## 5'-Phosphoribosyl-N-formylglycinamide

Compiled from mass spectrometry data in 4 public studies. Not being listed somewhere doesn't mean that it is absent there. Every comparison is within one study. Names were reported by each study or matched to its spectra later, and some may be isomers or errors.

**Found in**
cultured cells (Schizosaccharomyces pombe): 2 studies
cultured cells (Caulobacter vibrioides): 1 study
cultured cells (Staphylococcus aureus): 1 study

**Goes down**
15 min nitrogen starvation vs before starvation [wild-type Schizosaccharomyces pombe 972 h- cells grown in EMM2 medium]: 13× (n=3)
30 min nitrogen starvation vs before starvation [wild-type Schizosaccharomyces pombe 972 h- cells grown in EMM2 medium]: quantified only in 0 min (n=3)
60 min nitrogen starvation vs before starvation [wild-type Schizosaccharomyces pombe 972 h- cells grown in EMM2 medium]: quantified only in 0 min (n=3)